Ergothioneine

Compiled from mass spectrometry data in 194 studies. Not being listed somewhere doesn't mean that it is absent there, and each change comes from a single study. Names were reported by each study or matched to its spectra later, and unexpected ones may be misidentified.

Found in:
blood plasma (Homo sapiens)  30 studies
liver (Mus musculus)  22 studies
blood serum (Mus musculus)  17 studies
blood serum (Homo sapiens)  15 studies
blood (Homo sapiens)  7 studies
blood plasma (Mus musculus)  5 studies
brain (Mus musculus)  4 studies
cultured cells (Schizosaccharomyces pombe)  4 studies
feces (Homo sapiens)  3 studies
red blood cells (Homo sapiens)  3 studies
colon (Mus musculus)  3 studies
blood serum (Rattus norvegicus)  3 studies
head (Drosophila melanogaster)  2 studies
breast milk (Homo sapiens)  2 studies
cecal contents (Mus musculus)  2 studies
gastrocnemius muscle (Mus musculus)  2 studies
feces (Mus musculus)  2 studies
heart (Mus musculus)  2 studies
quadriceps muscle (Mus musculus)  2 studies
liver (Rattus norvegicus)  2 studies
blood serum (Sus scrofa)  2 studies
whole body (Anopheles coluzzii with Plasmodium falciparum)  1 study
mycelium (Aspergillus fumigatus)  1 study
fruiting body (Auricularia heimuer)  1 study
lung (Bos grunniens)  1 study
liver (Bos grunniens)  1 study
blood serum (Canis lupus familiaris)  1 study
liver (Capra hircus)  1 study
ovary (Capra hircus)  1 study
mycelium (Cytospora chrysosperma)  1 study
whole body (Drosophila melanogaster)  1 study
cecal contents (Gallus gallus)  1 study
cecum (Gallus gallus)  1 study
subcutaneous adipose tissue (Gallus gallus domesticus)  1 study
liver (Homo sapiens)  1 study
colorectal tumor (Homo sapiens)  1 study
bronchoalveolar lavage fluid (Homo sapiens)  1 study
colostrum (Homo sapiens)  1 study
diabetic foot ulcer (Homo sapiens with Staphylococcus aureus)  1 study
left atrial appendage (Homo sapiens)  1 study
monocytes (Homo sapiens)  1 study
kidney (Homo sapiens)  1 study
breast (Homo sapiens)  1 study
bronchial epithelial lining fluid (Homo sapiens)  1 study
saliva (Homo sapiens)  1 study
skin (Homo sapiens)  1 study
patient-derived xenograft tumor (Homo sapiens with Mus musculus)  1 study
breast tumor (Homo sapiens)  1 study
meconium (Homo sapiens)  1 study
leukocytes (Homo sapiens)  1 study
uterine fluid (Homo sapiens)  1 study
semen (Homo sapiens)  1 study
MDA-MB-231 cells (Homo sapiens)  1 study
glioblastoma xenograft (Homo sapiens with Mus musculus)  1 study
urine (Homo sapiens)  1 study
pancreas (Homo sapiens)  1 study
ISE6 cells (Ixodes scapularis)  1 study
ISE6 cells (Ixodes scapularis with Anaplasma phagocytophilum)  1 study
ISE6 cells (Ixodes scapularis with Borrelia burgdorferi)  1 study
ISE6 cells (Ixodes scapularis with Rickettsia buchneri)  1 study
mycelium (Kitasatospora aureofaciens)  1 study
colon (Macaca fascicularis)  1 study
seed (Medicago truncatula)  1 study
hippocampus (Mus musculus)  1 study
duodenal contents (Mus musculus)  1 study
jejunal contents (Mus musculus)  1 study
ileal contents (Mus musculus)  1 study
colon contents (Mus musculus)  1 study
skin (Mus musculus)  1 study
blood (Mus musculus)  1 study
dorsal skin (Mus musculus)  1 study
oral squamous cell carcinoma (Mus musculus)  1 study
heart left ventricle (Mus musculus)  1 study
jejunum (Mus musculus)  1 study
lung (Mus musculus)  1 study
gut contents (Mus musculus)  1 study
intestinal contents (Mus musculus)  1 study
intestinal contents (Mus musculus with Escherichia coli)  1 study
kidney (Mus musculus)  1 study
lens (Mus musculus)  1 study
lens fiber cells (Mus musculus)  1 study
epididymal white adipose tissue (Mus musculus)  1 study
skeletal muscle (Mus musculus)  1 study
visceral white adipose tissue (Mus musculus)  1 study
prostate (Mus musculus)  1 study
placenta (Mus musculus)  1 study
fetal serum (Mus musculus)  1 study
cerebral cortex (Mus musculus)  1 study
embryonic fibroblasts (Mus musculus)  1 study
striatum (Mus musculus)  1 study
cultured cells (Mycolicibacterium smegmatis)  1 study
abdominal aorta (Oryctolagus cuniculus)  1 study
grain (Oryza sativa)  1 study
blood plasma (Rattus norvegicus)  1 study
colon (Rattus norvegicus)  1 study
cecal content (Rattus norvegicus)  1 study
esophagus (Rattus norvegicus)  1 study
lung (Rattus norvegicus)  1 study
kidney (Rattus norvegicus)  1 study
trigeminal nucleus caudalis (Rattus norvegicus)  1 study
left ventricle (Rattus norvegicus)  1 study
cultured cells (Streptomyces clavuligerus)  1 study
cultured cells (Streptomyces coelicolor)  1 study
cecal content (Sus scrofa)  1 study
endometrium (Sus scrofa)  1 study
milk (Sus scrofa)  1 study
heart (Sus scrofa)  1 study
larva (Thitarodes xiaojinensis with Ophiocordyceps sinensis)  1 study
fruiting body (Tremella fuciformis)  1 study
mycelium (Verticillium dahliae)  1 study
forest soil (microbial community)  1 study
cultured cells (microbial community)  1 study
enrichment culture (microbial community)  1 study
compost (microbial community with Agaricus bisporus)  1 study

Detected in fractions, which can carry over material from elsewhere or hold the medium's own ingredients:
cultured cells, culture medium (Aspergillus fumigatus)  1 study
red blood cells, erythrocytes (Homo sapiens)  1 study
biological soil crust, soil water (microbial community)  1 study

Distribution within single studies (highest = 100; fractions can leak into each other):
Homo sapiens: red blood cells 100, blood 84, blood plasma 5
Homo sapiens: red blood cells 100, blood 73, blood plasma 1

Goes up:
50 g/kg wheat germ extract diet vs control diet (12 weeks) [blood serum of adult female C57BL/6 mice]: 5.1-fold (n=8)
100 g/kg wheat germ extract diet vs control diet (12 weeks) [blood serum of adult female C57BL/6 mice]: 6.9-fold (n=8)
150 g/kg wheat germ extract diet vs control diet (12 weeks) [blood serum of adult female C57BL/6 mice]: 8.7-fold (n=8)
stroke ipsilateral vs sham, 2 weeks [brain tissue (cortex, hippocampus and thalamus) of male C57BL/6J mice]: 1.7-fold (n=6)
postnatal day 56 vs postnatal day 21, vehicle-treated [mid-brain segment including basal ganglia of C57BL/6 mice]: 1.7-fold (n=6)
tumour vs adjacent normal tissue, patients over 65 [breast tissue from women with hormone receptor-positive invasive breast cancer]: 6.8-fold (n=9)
Charles River (hyperparasitemia-susceptible) vs Jackson (resistant) vendor mice [cecal content of 7-week-old female C57BL/6 mice]: 2-fold (n=6)
DSS-induced colitis vs healthy control [colon tissue of male C57BL/6 mice]: 2.7-fold (n=6)
0.02% glucose (starvation) vs 2% glucose [Schizosaccharomyces pombe 972 h- cells grown in EMM2 minimal medium]: 20-fold (n=3)
0.03% glucose vs 2% glucose [Schizosaccharomyces pombe 972 h- cells grown in EMM2 minimal medium]: 39-fold (n=3)
0.04% glucose vs 2% glucose [Schizosaccharomyces pombe 972 h- cells grown in EMM2 minimal medium]: 71-fold (n=3)
0.08% glucose vs 2% glucose [Schizosaccharomyces pombe 972 h- cells grown in EMM2 minimal medium]: 20-fold (n=3); this study has 2 more such comparisons
15 min nitrogen starvation vs before starvation [wild-type Schizosaccharomyces pombe 972 h- cells grown in EMM2 medium]: 2.2-fold (n=3)
30 min nitrogen starvation vs before starvation [wild-type Schizosaccharomyces pombe 972 h- cells grown in EMM2 medium]: 4-fold (n=3)
60 min nitrogen starvation vs before starvation [wild-type Schizosaccharomyces pombe 972 h- cells grown in EMM2 medium]: 6-fold (n=3)
Semen Cuscutae flavonoids 120 mg/kg daily vs saline, both under chronic unpredictable mild stress [hippocampus of male C57BL/6J mice]: 3.4-fold (n=6)
ccRCC tumour vs adjacent normal kidney [surgically resected human kidney tissue from clear cell renal cell carcinoma patients]: 8.1-fold (n=11)
Btg2 knockout vs wild type, both after hepatic ischemia-reperfusion [liver of mice after hepatic ischemia-reperfusion]: 3.2-fold (n=5)
carbon tetrachloride-induced acute liver injury vs olive oil control [liver of male C57BL/6J mice]: 2.2-fold (n=7)
high altitude (4250 m) vs low altitude (2960 m) population [liver of adult male wild toad-headed lizards (Phrynocephalus vlangalii)]: 3.8-fold (n=10)
postnatal day 56 vs postnatal day 21, vehicle-treated [liver of C57BL/6 mice]: 5.3-fold (n=6)
PDAC tumor vs non-tumor pancreatic tissue [pancreatic tissue from patients with pancreatic ductal adenocarcinoma]: 1.5-fold (n=33)

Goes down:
dementia vs healthy elderly [human venous whole blood]: 2-fold (n=8)
hepatocellular carcinoma vs healthy donors [human blood plasma]: 1.8-fold (n=35)
hepatocellular carcinoma vs benign hepatic lesions [human blood plasma]: 1.6-fold (n=68)
high-fat diet (NAFLD) vs standard chow, 12 weeks [blood serum of male C57BL/6 mice]: 4.8-fold (n=9)
high-fat diet vs normal chow diet [serum of Sprague-Dawley rats]: 3.8-fold (n=6)
oxymatrine 160 mg/kg (8 weeks) vs untreated, both on high-fat diet [serum of Sprague-Dawley rats]: 1.6-fold (n=6)
high-fat diet vs standard diet, wild type [blood serum of adult male C57BL/6J mice]: 4.3-fold (n=4)
high-fat diet vs standard diet, NQO1 transgenic [blood serum of adult male C57BL/6J mice]: 2.4-fold (n=5)
Charles River (hyperparasitemia-susceptible) vs Jackson (resistant) vendor mice [blood serum of 7-week-old female C57BL/6 mice]: 3-fold (n=6)
calorie restriction (fasted overnight) vs ad libitum feeding (not fasted) [blood serum of 87-week-old female C57BL/6J mice]: 2.1-fold (n=8)
calorie restriction in two meals (fasted overnight) vs ad libitum feeding (not fasted) [blood serum of 87-week-old female C57BL/6J mice]: 1.8-fold (n=8)
4 h time-restricted feeding (fasted overnight) vs ad libitum feeding (not fasted) [blood serum of 87-week-old female C57BL/6J mice]: 1.7-fold (n=7)
8 h time-restricted feeding (fasted overnight) vs ad libitum feeding (not fasted) [blood serum of 87-week-old female C57BL/6J mice]: 1.8-fold (n=7)
patA deletion vs wild type [Mycolicibacterium smegmatis mc2 155 cells grown to mid-log phase in 7H9 medium]: 1.7-fold (n=6)
Pkm2 knockout (4-hydroxytamoxifen-induced Cre-ER) vs wild type [immortalized mouse embryonic fibroblasts (Pkm2 floxed, Cre-ER)]: 2-fold (n=4)
high-fat diet vs standard diet, wild type [epididymal white adipose tissue of adult male C57BL/6J mice]: 1.7-fold (n=5)
ErbB2 knock-in plus ERRα knockout vs ErbB2 knock-in alone [hearts of 15-week-old male FVB mice]: 2.1-fold (n=8)
unilateral ischemia-reperfusion vs sham surgery (day 10) [kidney of adult male C57BL/6 mice]: 4-fold (n=4)
high-fat diet vs control diet [liver of mice]: 15-fold (n=3)
Hi-MYC vs wild type, both on high-fat diet [dorsolateral prostate lobes of 24-week-old FVB mice]: 1.5-fold (n=6)
high-fat diet vs standard diet, wild type [visceral white adipose tissue of adult male C57BL/6J mice]: 1.9-fold (n=5)
high sugar diet (7 days) vs control diet, both fasted [bodies (thorax and abdomen) of adult male Drosophila melanogaster (w1118CS)]: 1.8-fold (n=5)
high sugar diet (7 days) vs control diet, both refed with glucose [bodies (thorax and abdomen) of adult male Drosophila melanogaster (w1118CS)]: 2.9-fold (n=5)

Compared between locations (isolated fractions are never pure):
plasma vs whole blood [Homo sapiens]: 39-fold lower (n=4)
liver vs dorsal skin, both after ethanol alone [Mus musculus]: 1.6-fold higher (n=3)
red blood cells vs plasma, after 10 h fasting [Homo sapiens]: 120-fold higher (n=4)
red blood cells vs plasma [Homo sapiens]: 16-fold higher (n=3)
red blood cell fraction vs plasma [Homo sapiens]: 65-fold higher (n=4)